Metabolites identified in fasting human plasma from patients evaluated for coronary artery disease

Fasting blood plasma was collected from patients with acute or chronic coronary syndrome and from people without coronary artery disease, then profiled by untargeted liquid chromatography–mass spectrometry in positive ion mode. Acute coronary syndrome covers heart attacks and unstable angina, while chronic coronary syndrome describes stable disease of the heart's arteries. The study asked whether plasma metabolites, together with oral and gut microbes, improve risk assessment for patients whose clinical risk scores are uncertain.

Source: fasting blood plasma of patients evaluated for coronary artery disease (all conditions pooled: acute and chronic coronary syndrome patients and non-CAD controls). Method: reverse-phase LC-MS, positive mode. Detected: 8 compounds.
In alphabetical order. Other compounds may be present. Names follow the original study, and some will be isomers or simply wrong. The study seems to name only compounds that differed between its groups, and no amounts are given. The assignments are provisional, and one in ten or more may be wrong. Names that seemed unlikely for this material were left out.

2-Aminooctanoic acid
Glucose
Isoleucine
Methionine
PC 40:7
Phe-Phe
Phenylalanine
Proline

Most of the named compounds are common circulating amino acids (isoleucine, methionine, phenylalanine, proline) along with glucose. There is also a phosphatidylcholine, reported only by total carbons and double bonds (40:7), so its individual fatty acid chains are not known.